== Shoot polar metabolites of Lotus japonicus MG20 under gradual NaCl stress ==

MG20 (Miyakojima) is a second widely used accession of the model legume Lotus japonicus. Seedlings grown in soil received nutrient solution with NaCl raised stepwise to 150 mM starting on day 8, or no added salt. Whole shoots were harvested at 32 days and analysed as polar extracts by GC-MS.

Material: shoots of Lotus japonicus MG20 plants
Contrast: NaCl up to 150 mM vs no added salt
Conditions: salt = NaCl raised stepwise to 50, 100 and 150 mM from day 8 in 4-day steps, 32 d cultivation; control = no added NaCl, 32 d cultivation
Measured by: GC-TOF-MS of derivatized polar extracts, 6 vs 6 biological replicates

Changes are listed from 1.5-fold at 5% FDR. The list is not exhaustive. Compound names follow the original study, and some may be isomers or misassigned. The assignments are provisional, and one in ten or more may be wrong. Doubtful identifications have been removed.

Of 46 compounds compared, 9 were higher and 3 lower in “salt” than in “control”.

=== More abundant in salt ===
molecule	factor	consistent_replicates
Pipecolic acid	21x	6/6
Proline	11x	6/6
Serine	5.4x	6/6
Glycerophosphoglycerol	3.9x	6/6
Fructose	3.7x	6/6
Glucose	3.6x	6/6
4-O-Methyl-myo-inositol	2.4x	6/6
Threonine	1.9x	6/6
Alanine	1.7x	6/6

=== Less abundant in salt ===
compound	factor	consistent_replicates
Threonic acid	1.8x	6/6
2-Isopropylmalic acid	1.6x	6/6
Malonic acid	1.5x	6/6

Pipecolic acid and proline increase most strongly, both compatible solutes. Serine, glucose and fructose also rise several-fold. Few compounds fall, and those that do change only modestly.